== CAR 14:0 ==

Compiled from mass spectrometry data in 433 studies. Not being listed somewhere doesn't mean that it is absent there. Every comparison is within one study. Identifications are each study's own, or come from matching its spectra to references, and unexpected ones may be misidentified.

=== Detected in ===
blood plasma (Homo sapiens); 42 studies
blood serum (Mus musculus); 38 studies
blood serum (Homo sapiens); 33 studies
feces (Mus musculus); 32 studies
feces (Homo sapiens); 26 studies
liver (Mus musculus); 17 studies
blood plasma (Mus musculus); 13 studies
blood serum (Rattus norvegicus); 12 studies
brain (Mus musculus); 10 studies
heart (Mus musculus); 9 studies
blood (Homo sapiens); 6 studies
colon contents (Mus musculus); 5 studies
gastrocnemius muscle (Mus musculus); 4 studies
cecal contents (Mus musculus); 4 studies
colon (Mus musculus); 4 studies
red blood cells (Homo sapiens); 3 studies
cerebral cortex (Mus musculus); 3 studies
blood plasma (Rattus norvegicus); 3 studies
liver (Rattus norvegicus); 3 studies
blood serum (Sus scrofa); 3 studies
liver (Eleutheronema tetradactylum); 2 studies
HEK293 cells (Homo sapiens); 2 studies
liver (Homo sapiens); 2 studies
colorectal tumor (Homo sapiens); 2 studies
skeletal muscle (Homo sapiens); 2 studies
A549 cells (Homo sapiens); 2 studies
dried blood spot (Homo sapiens); 2 studies
AGS cells (Homo sapiens); 2 studies
tear fluid (Homo sapiens); 2 studies
urine (Homo sapiens); 2 studies
intestinal contents (Larimichthys crocea); 2 studies
lung (Mus musculus); 2 studies
hepatocellular carcinoma (Mus musculus); 2 studies
skeletal muscle (Mus musculus); 2 studies
intestinal contents (Mus musculus); 2 studies
quadriceps muscle (Mus musculus); 2 studies
blood serum (Ovis aries); 2 studies
esophagus (Rattus norvegicus); 2 studies
feces (Rattus norvegicus); 2 studies
milk (Sus scrofa); 2 studies
intestinal contents (Acrossocheilus fasciatus); 1 study
salivary gland (Aedes aegypti); 1 study
skin (Anas platyrhynchos); 1 study
hemolymph (Apis mellifera); 1 study
coelomic fluid (Azumapecten farreri); 1 study
liver (Bos grunniens); 1 study
milk (Bos grunniens); 1 study
jejunum (Bos grunniens); 1 study
jejunum (Bos grunniens with Escherichia coli); 1 study
jejunum (Bos grunniens with Escherichia coli with Pediococcus pentosaceus); 1 study
blood plasma (Bos taurus); 1 study
blood serum (Bos taurus); 1 study
jejunal contents (Bos taurus); 1 study
milk (Bos taurus); 1 study
mammary epithelial cells (Bos taurus); 1 study
milk (Bubalus bubalis); 1 study
milk (Camelus bactrianus); 1 study
blood serum (Canis lupus familiaris); 1 study
blood plasma (Canis lupus familiaris); 1 study
skeletal muscle (Capra hircus); 1 study
rumen fluid (Capra hircus); 1 study
liver (Capra hircus); 1 study
milk (Capra hircus); 1 study
antler tip mesenchyme (Cervus nippon); 1 study
sperm (Crassostrea gigas); 1 study
oocytes (Crassostrea gigas); 1 study
CHO cells (Cricetulus griseus); 1 study
intestinal contents (Cyprinus carpio); 1 study
whole adult (Drosophila melanogaster); 1 study
carcass (Drosophila melanogaster); 1 study
whole body (Drosophila melanogaster); 1 study
hemolymph (Drosophila melanogaster); 1 study
brain (Eleutheronema tetradactylum); 1 study
intestine (Eleutheronema tetradactylum); 1 study
epidermis (Epinephelus fuscoguttatus x Epinephelus lanceolatus); 1 study
milk (Equus asinus); 1 study
milk (Equus caballus); 1 study
hepatopancreas (Eriocheir sinensis); 1 study
cultured cells (Euglena gracilis); 1 study
feces (Felis catus); 1 study
cecum (Gallus gallus); 1 study
jejunal contents (Gallus gallus); 1 study
liver (Gallus gallus); 1 study
subcutaneous adipose tissue (Gallus gallus domesticus); 1 study
HCT116 cells (Homo sapiens); 1 study
heart (Homo sapiens); 1 study
HONE-1 cells (Homo sapiens); 1 study
T47D cells (Homo sapiens); 1 study
myometrium (Homo sapiens); 1 study
carotid atherosclerotic plaque (Homo sapiens); 1 study
HepG2 cells (Homo sapiens); 1 study
aortic valve (Homo sapiens); 1 study
vagina (Homo sapiens); 1 study
bronchoalveolar lavage fluid (Homo sapiens); 1 study
heart left ventricle (Homo sapiens); 1 study
colostrum (Homo sapiens); 1 study
endometrial cancer cells (Homo sapiens); 1 study
stomach (Homo sapiens); 1 study
diabetic foot ulcer (Homo sapiens with Staphylococcus aureus); 1 study
colon (Homo sapiens); 1 study
THLE-2 cells (Homo sapiens); 1 study
NCI-H460 cells (Homo sapiens); 1 study
HEC-1-B cells (Homo sapiens); 1 study
HEK293T cells (Homo sapiens); 1 study
breast milk (Homo sapiens); 1 study
monocytes (Homo sapiens); 1 study
synovial fluid (Homo sapiens); 1 study
skin fibroblasts (Homo sapiens); 1 study
seminal plasma (Homo sapiens); 1 study
N/TERT-1 cells (Homo sapiens); 1 study
A549 cells (Homo sapiens with Alphainfluenzavirus influenzae); 1 study
glioma cells (Homo sapiens); 1 study
kidney (Homo sapiens); 1 study
vitreous humor (Homo sapiens); 1 study
biliary organoids (Homo sapiens); 1 study
cortical organoids (Homo sapiens); 1 study
podocytes (Homo sapiens); 1 study
gastric cancer cell lines (Homo sapiens); 1 study
AGS cells (Homo sapiens with Helicobacter pylori); 1 study
corneal epithelial cells (Homo sapiens); 1 study
corneal epithelial cells (Homo sapiens with Panax notoginseng); 1 study
A2780/DDP cells (Homo sapiens); 1 study
breast (Homo sapiens); 1 study
bronchial epithelial lining fluid (Homo sapiens); 1 study
sputum (Homo sapiens); 1 study
Ramos cells (Homo sapiens); 1 study
ciPTEC cells (Homo sapiens); 1 study
skin (Homo sapiens); 1 study
patient-derived xenograft tumor (Homo sapiens with Mus musculus); 1 study
breast tumor (Homo sapiens); 1 study
meconium (Homo sapiens); 1 study
leukocytes (Homo sapiens); 1 study
hepatocytes (Homo sapiens); 1 study
THP-1 cells (Homo sapiens); 1 study
oropharynx (Homo sapiens); 1 study
semen (Homo sapiens); 1 study
MCF-7 cells (Homo sapiens); 1 study
MDA-MB-231 cells (Homo sapiens); 1 study
ciPTEC-14.4 cells (Homo sapiens); 1 study
milk (Homo sapiens); 1 study
esophageal squamous cell carcinoma cells (Homo sapiens); 1 study
glioblastoma xenograft (Homo sapiens with Mus musculus); 1 study
regulatory T cells (Homo sapiens); 1 study
colorectum (Homo sapiens); 1 study
follicular fluid (Homo sapiens); 1 study
corpus callosum (Homo sapiens); 1 study
PANC-1 cells (Homo sapiens); 1 study
SW1990 cells (Homo sapiens); 1 study
pancreas (Homo sapiens); 1 study
Panc 10.05 cells (Homo sapiens); 1 study
anterior insular cortex (Macaca fascicularis); 1 study
parietal cortex (Macaca fascicularis); 1 study
primary visual cortex (Macaca fascicularis); 1 study
colon (Macaca fascicularis); 1 study
urine (Macaca mulatta with Plasmodium knowlesi); 1 study
hepatopancreas (Macrobrachium rosenbergii); 1 study
intestinal contents (Micropterus salmoides); 1 study
bone marrow mesenchymal stromal cells (Mus musculus); 1 study
enthesis interstitial fluid (Mus musculus); 1 study
sperm (Mus musculus); 1 study
blood (Mus musculus); 1 study
B16 cells (Mus musculus); 1 study
MPC-5 cells (Mus musculus); 1 study
feces (Mus musculus with Rhizopus microsporus); 1 study
RAW264.7 cells (Mus musculus); 1 study
jejunum (Mus musculus); 1 study
tumor-associated macrophages (Mus musculus); 1 study
skin wound (Mus musculus); 1 study
feces (Mus musculus with Limosilactobacillus fermentum); 1 study
4T1 tumor (Mus musculus); 1 study
skin (Mus musculus); 1 study
tear fluid (Mus musculus); 1 study
C2C12 cells (Mus musculus); 1 study
intestine (Mus musculus); 1 study
left ventricle (Mus musculus); 1 study
colorectal tumor (Mus musculus); 1 study
colon contents (Mus musculus with Toxoplasma gondii); 1 study
subcutaneous adipose tissue (Mus musculus); 1 study
gut contents (Mus musculus); 1 study
intestinal contents (Mus musculus with Escherichia coli); 1 study
stomach (Mus musculus); 1 study
heart ventricle (Mus musculus); 1 study
lens (Mus musculus); 1 study
lens fiber cells (Mus musculus); 1 study
epididymal white adipose tissue (Mus musculus); 1 study
visceral white adipose tissue (Mus musculus); 1 study
liver (Mus musculus with Salmonella enterica); 1 study
prostate (Mus musculus); 1 study
placenta (Mus musculus); 1 study
fetal serum (Mus musculus); 1 study
brown adipose tissue (Mus musculus); 1 study
kidney (Mus musculus); 1 study
entorhinal cortex (Mus musculus); 1 study
primary visual cortex (Mus musculus); 1 study
embryonic fibroblasts (Mus musculus); 1 study
bone marrow-derived macrophages (Mus musculus); 1 study
striatum (Mus musculus); 1 study
articular cartilage (Mus musculus); 1 study
heart left ventricle (Mus musculus); 1 study
skeletal muscle satellite cells (Ovis aries); 1 study
milk (Ovis aries); 1 study
colon (Rattus norvegicus); 1 study
lung (Rattus norvegicus); 1 study
kidney (Rattus norvegicus); 1 study
trigeminal nucleus caudalis (Rattus norvegicus); 1 study
cecal contents (Rattus norvegicus); 1 study
INS-1 cells (Rattus norvegicus); 1 study
feces (Rhinolophus ferrumequinum); 1 study
intestine (Seriola dumerili); 1 study
midgut (Sesamia inferens); 1 study
intestinal contents (Siniperca chuatsi); 1 study
blood plasma (Sus scrofa); 1 study
biceps femoris muscle (Sus scrofa); 1 study
cervix (Sus scrofa); 1 study
endometrium (Sus scrofa); 1 study
backfat (Sus scrofa); 1 study
jejunum (Sus scrofa); 1 study
abdominal subcutaneous adipose tissue (Sus scrofa); 1 study
perivascular adipose tissue (Sus scrofa); 1 study
bone marrow adipose tissue (Sus scrofa); 1 study
mesenteric adipose tissue (Sus scrofa); 1 study
epicardial adipose tissue (Sus scrofa); 1 study
omental adipose tissue (Sus scrofa); 1 study
subcutaneous adipose tissue (Sus scrofa); 1 study
intermuscular adipose tissue (Sus scrofa); 1 study
mammary adipose tissue (Sus scrofa); 1 study
pericardial adipose tissue (Sus scrofa); 1 study
perirenal adipose tissue (Sus scrofa); 1 study
retroperitoneal adipose tissue (Sus scrofa); 1 study
spleen-associated adipose tissue (Sus scrofa); 1 study
placenta (Sus scrofa); 1 study
longissimus dorsi muscle (Sus scrofa); 1 study
heart (Sus scrofa); 1 study
liver (Sus scrofa); 1 study
larva (Tenebrio molitor); 1 study
larva (Thitarodes xiaojinensis); 1 study
larva (Thitarodes xiaojinensis with Ophiocordyceps sinensis); 1 study

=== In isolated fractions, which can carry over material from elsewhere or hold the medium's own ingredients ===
duodenum, mucus (Camelus bactrianus); 1 study
jejunum, mucus (Camelus bactrianus); 1 study
ileum, mucus (Camelus bactrianus); 1 study
PANC-1 cells, culture medium (Homo sapiens); 1 study
gastric cancer organoids, culture medium (Homo sapiens); 1 study
red blood cells, erythrocytes (Homo sapiens); 1 study

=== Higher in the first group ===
influenza A H1N1 (WSN) infection vs mock [human A549 lung adenocarcinoma cells]: 5.1-fold (n=6)
monocrotaline-induced PAH vs solvent control [blood plasma of rats]: 1.7-fold (n=6)
day 21 vs day 10 of experimental autoimmune myocarditis, vehicle-treated [blood plasma of male BALB/c mice with experimental autoimmune myocarditis]: 2-fold (n=6)
58 h vs 10 h fasting [blood plasma of healthy young human volunteers]: 10-fold (n=4)
forced-swimming fatigue vs normal control [serum of Sprague-Dawley rats]: 1.9-fold (n=3)
high-fat diet vs standard diet, wild type [blood serum of adult male C57BL/6J mice]: 3.8-fold (n=4)
high-fat diet vs standard diet, NQO1 transgenic [blood serum of adult male C57BL/6J mice]: 2.6-fold (n=5)
end-stage renal disease vs healthy [blood serum of adults]: 1.8-fold (n=68)
calorie restriction (fasted overnight) vs ad libitum feeding (not fasted) [blood serum of 87-week-old female C57BL/6J mice]: 2-fold (n=8)
calorie restriction in two meals (fasted overnight) vs ad libitum feeding (not fasted) [blood serum of 87-week-old female C57BL/6J mice]: 1.5-fold (n=8)
LPS (6 h) vs unstimulated [bone marrow-derived macrophages from male C57BL/6 mice, differentiated with L929-conditioned medium]: 1.5-fold (n=4)
tumour vs adjacent normal tissue, patients over 65 [breast tissue from women with hormone receptor-positive invasive breast cancer]: 2.9-fold (n=9)
Charles River (hyperparasitemia-susceptible) vs Jackson (resistant) vendor mice [cecal content of 7-week-old female C57BL/6 mice]: 2.3-fold (n=6)
80 µmol/L gadolinium (8 days) vs normal medium [Euglena gracilis cultured cells]: 3.9-fold (n=3)
high-fat diet vs standard diet, wild type [epididymal white adipose tissue of adult male C57BL/6J mice]: 2.2-fold (n=5)
infants vs their mothers, 3 months postpartum [stool of human infants vs stool of postpartum mothers]: 3.4-fold (n=41)
inflammatory bowel disease vs healthy controls [human feces]: 21-fold (n=43)
antibiotic treatment vs untreated [feces of female C57BL/6J mice]: 9.6-fold (n=8)
cecal transfer from exercise-trained vs sedentary donors, both with hindlimb immobilization [gastrocnemius muscle of adult female C57BL/6J mice]: 1.6-fold (n=9)
ECI2 overexpression vs negative control vector [human HCT116 colorectal cancer cells]: 1.7-fold (n=3)
high-fat diet vs chow, wild type at 4 months [heart ventricle tissue of mice]: 3.7-fold (n=10)
high-fat diet vs chow, wild type at 10 months [heart ventricle tissue of mice]: 2.9-fold (n=6)
high-fat diet vs chow, ob/ob at 2 months [heart ventricle tissue of mice]: 2.6-fold (n=10)
phenanthrene-9,10-dione (2 h) vs DMSO vehicle [human Hep-G2 hepatoblastoma cells]: 5.7-fold (n=4)
FCCP (2 h) vs DMSO vehicle [human Hep-G2 hepatoblastoma cells]: 16-fold (n=4)
menadione (2 h) vs DMSO vehicle [human Hep-G2 hepatoblastoma cells]: 9.3-fold (n=4)
mevastatin (2 h) vs DMSO vehicle [human Hep-G2 hepatoblastoma cells]: 3.5-fold (n=4); this study has 2 more such comparisons
high-fat diet vs control diet [intestinal contents of largemouth bass (Micropterus salmoides)]: 3.7-fold (n=6)
ccRCC tumour vs adjacent normal kidney [surgically resected human kidney tissue from clear cell renal cell carcinoma patients]: 4.8-fold (n=11)
carbon tetrachloride-induced acute liver injury vs olive oil control [liver of male C57BL/6J mice]: 1.7-fold (n=7)
high-fat diet vs standard diet, wild type [liver of adult male C57BL/6J mice]: 1.5-fold (n=5)
high-fat high-sucrose diet vs low-fat low-sucrose diet [liver of C57BL/6 mice]: 2.5-fold (n=8)
LPS-induced acute lung injury vs PBS [lung tissue of mice]: 1.5-fold (n=10)
Pgk1 knockout vs control [mouse MPC-5 podocyte cells]: 3.1-fold (n=3)
58 h vs 10 h fasting [red blood cells separated from blood of healthy young human volunteers]: 5.2-fold (n=4)
high-fat diet vs standard diet, NQO1 transgenic [skeletal muscle of adult male C57BL/6J mice]: 2.7-fold (n=5)
insulin adipogenic induction vs uninduced [cultured skeletal muscle satellite cells isolated from longissimus dorsi of 1-day-old Hu sheep]: 2.4-fold (n=6)
acute wound edge day 7 vs unwounded skin [skin biopsies from the lower leg of older human adults]: 4.3-fold (n=13)
acute wound edge day 7 vs day 1 [skin biopsies from the lower leg of older human adults]: 2.9-fold (n=13)
chronic venous ulcer edge vs unwounded skin [skin biopsies from the lower leg of older human adults]: 4.7-fold (n=9)
Tex44 knockout vs wild type [cauda epididymal spermatozoa of 8-week-old male mice]: 3.3-fold (n=9)
DCATH-2 training vs medium, both restimulated with LPS for 24 h [PMA-differentiated human THP-1 macrophage-like cells]: 4.1-fold (n=3)
high-fat diet vs standard diet, wild type [visceral white adipose tissue of adult male C57BL/6J mice]: 3.8-fold (n=5)
high sugar diet (7 days) vs control diet, both refed with glucose [bodies (thorax and abdomen) of adult male Drosophila melanogaster (w1118CS)]: 2.7-fold (n=5)

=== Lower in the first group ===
alcohol dependence with 24 h withdrawal vs water controls [blood serum of Wistar rats]: 1.9-fold (n=8)
Charles River (hyperparasitemia-susceptible) vs Jackson (resistant) vendor mice [blood serum of 7-week-old female C57BL/6 mice]: 1.6-fold (n=6)
influenza A virus infection (MOI 1, 12 h) vs mock [human Calu-3 lung adenocarcinoma cells]: 1.6-fold (n=4)
Pkm2 knockout (4-hydroxytamoxifen-induced Cre-ER) vs wild type [immortalized mouse embryonic fibroblasts (Pkm2 floxed, Cre-ER)]: 2.2-fold (n=4)
12 months vs 6 months, vaginally delivered non-allergic infants [feces of human infants at risk of allergy]: 6.5-fold (n=39)
ETEC challenge vs unchallenged control [jejunum of yak calves]: 1.8-fold (n=8)
podophyllotoxin (20 mg/kg/day) vs control [kidney of Sprague-Dawley rats]: 1.5-fold (n=7)
postnatal day 3 vs embryonic day 18 [lenses of wild-type C57BL/6J mice]: 1.8-fold (n=4)
FACS sorting vs directly pelleted [thioglycollate-elicited peritoneal macrophages of 12-week-old C57BL/6 mice]: 1.7-fold (n=5)
ACSL1 shRNA knockdown vs control shRNA [adipocytes differentiated in culture from Ovis aries preadipocytes]: 2.3-fold (n=6)
gonadotropin-treated idiopathic hypogonadotropic hypogonadism vs healthy [seminal plasma of men]: 2.6-fold (n=13)
germ cell-specific Cpt1b knockout vs control [spermatozoa from the cauda epididymis of 8-week-old male mice]: 4.4-fold (n=10)

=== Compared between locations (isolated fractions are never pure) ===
red blood cell fraction vs plasma [Homo sapiens]: 2.7-fold higher (n=4)